Title: Metabolites in cecal contents of vehicle-treated male Kunming mice (positive ion mode)

Male Kunming mice received the vehicle DMSO by oral gavage every day for 28 days as controls in a study of bisphenol F exposure. Their cecal contents, which hold digesta, bile-derived compounds and products of the resident microbiota, were profiled by untargeted liquid chromatography–mass spectrometry with positive ionization. The study focused on histidine metabolism, so histidine and its derivatives are of particular interest.

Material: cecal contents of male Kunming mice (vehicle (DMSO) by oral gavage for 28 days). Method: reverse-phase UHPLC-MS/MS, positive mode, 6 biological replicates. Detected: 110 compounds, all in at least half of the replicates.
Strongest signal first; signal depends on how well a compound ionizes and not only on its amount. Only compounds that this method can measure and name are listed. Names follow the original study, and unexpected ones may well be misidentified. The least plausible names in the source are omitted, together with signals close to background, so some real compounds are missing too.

LPC 16:0
Nicotinic acid
LPC 18:1
Phenylalanine
Valine
5-Hydroxyindoleacetic acid
Palmitoylethanolamide
Proline
LPC O-16:0
LPC 18:3
Sphingosine
MG 16:0
Methionine
Tyrosine
Daidzein
Uracil
Trigonelline
Indole
Adenine
Adenosine
Glutamic acid
Urocanic acid
Thr-Leu
Glycitein
LPE 16:1
Thymine
Ala-Ile
Sphinganine
Cytosine
Isoleucine
Creatinine
4-Pyridoxic acid
Gly-Leu
Arginine
Lysine
LPC 17:0
N8-Acetylspermidine
Deoxyadenosine
CAR 18:1
LPC 15:0
Val-Phe
Nicotinamide
Val-Pro
Oxindole
Creatine
LPC 22:6
Maltose
Hippuric acid
Guanine
2-Aminoadipic acid
Carnitine
N-Acetylornithine
Inosine
Citrulline
Pyroglutamic acid
Thiamine
Ala-Leu
gamma-Glu-Leu
LPC O-18:0
LPE 16:0
N-Acetylhistamine
CAR 16:0
Genistein
Riboflavin
N-Acetylcadaverine
N-Acetylarginine
Cytidine
Taurocholic acid
Glutamine
Histidine
Ala-Pro
N6-Acetyllysine
4-Guanidinobutanoic acid
Histamine
Gly-Pro
Threonine
Phe-Phe
N-Acetylhistidine
Hydroxyproline
Spermidine
CAR 2:0
Phenylacetylglycine
N-Acetyltryptophan
Deoxycytidine
gamma-Tocopherol
Glycerophosphocholine
Indole-3-acetic acid
Agmatine
N-Acetylleucine
LPC 20:5
Gly-Tyr
PC 18:2_18:2
Leu-Pro
Methionine sulfoxide
Ala-Tyr
Kynurenine
LPE 22:6
Ala-Lys
Cholesterol
Guanidoacetic acid
1-Methylhistidine
5'-Methylthioadenosine
Deoxyguanosine
Biotin
N6,N6,N6-Trimethyllysine
PC 18:0_18:1
Bilirubin
Serine
CMP
N-Acetylphenylalanine

Lysophosphatidylcholines, nicotinic acid and free amino acids such as phenylalanine and valine rank highest. Many short dipeptides are also detected, which is consistent with ongoing protein digestion in the gut. The soy isoflavones daidzein, glycitein and genistein are most likely of dietary origin.